Metabolites in Prunus persica rootstock roots under a grafted Prunus mume 'Longyan' scion (positive-ion LC-MS)

Japanese apricot 'Longyan' (Prunus mume) scions were grafted onto peach (Prunus persica) rootstock cuttings and grown in greenhouse pots. Roots were sampled 125 days after grafting and analysed by untargeted reverse-phase LC-MS in positive ion mode. Plants on this rootstock grow taller than those on a P. mume rootstock.

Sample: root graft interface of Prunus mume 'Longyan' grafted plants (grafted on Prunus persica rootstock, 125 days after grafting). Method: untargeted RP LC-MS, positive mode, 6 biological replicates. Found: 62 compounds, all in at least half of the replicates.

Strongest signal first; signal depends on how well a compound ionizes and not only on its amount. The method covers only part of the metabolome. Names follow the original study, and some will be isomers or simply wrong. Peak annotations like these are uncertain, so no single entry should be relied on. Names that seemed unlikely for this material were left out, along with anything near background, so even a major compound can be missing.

| rank | molecule |
| --- | --- |
| 1 | Arginine |
| 2 | Tryptophan |
| 3 | Amygdalin |
| 4 | Naringenin 7-O-glucoside |
| 5 | LPC 18:2 |
| 6 | LPE 18:2 |
| 7 | Phenylalanine |
| 8 | MG 18:0 |
| 9 | Vanillic acid |
| 10 | Syringic acid |
| 11 | LPC 18:3 |
| 12 | Naringenin |
| 13 | Pro-Leu |
| 14 | Ursolic acid |
| 15 | LPE 18:1 |
| 16 | Histidine |
| 17 | LPE 18:3 |
| 18 | Pipecolic acid |
| 19 | Asparagine |
| 20 | MG 18:1 |
| 21 | Procyanidin B1 |
| 22 | alpha-Linolenic acid |
| 23 | 4-Hydroxybenzoic acid |
| 24 | Glucose 1-phosphate |
| 25 | LPI 18:2 |
| 26 | Diosmetin |
| 27 | Glutamine |
| 28 | Guanosine |
| 29 | Phytosphingosine |
| 30 | Ribulose 5-phosphate |
| 31 | Astragalin |
| 32 | Kaempferol 3-O-rutinoside |
| 33 | Maslinic acid |
| 34 | Glu-Asp |
| 35 | Val-Ser |
| 36 | Adenine |
| 37 | Asp-Leu |
| 38 | Asp-Gln |
| 39 | Taxifolin |
| 40 | Citrulline |
| 41 | Palmitoleic acid |
| 42 | Val-Pro |
| 43 | Kaempferol |
| 44 | 5'-Methylthioadenosine |
| 45 | FMN |
| 46 | Allantoic acid |
| 47 | Lysine |
| 48 | 2-Aminoadipic acid |
| 49 | Gly-Arg |
| 50 | Tyr-Thr |
| 51 | Leu-Pro |
| 52 | Gln-Gln |
| 53 | Hypoxanthine |
| 54 | Xanthine |
| 55 | Abscisic acid |
| 56 | Ascorbic acid |
| 57 | Glycerophosphocholine |
| 58 | Asp-Pro |
| 59 | Glu-Glu |
| 60 | Methionine |
| 61 | Jasmonic acid |
| 62 | Glutathione disulfide |

Arginine, a common nitrogen store in the roots of woody Rosaceae, leads the list, followed by tryptophan. The cyanogenic glycoside amygdalin and naringenin 7-O-glucoside (prunin) are prominent. Lysophosphatidylcholines and lysophosphatidylethanolamines with 18:2 and 18:3 chains are also detected.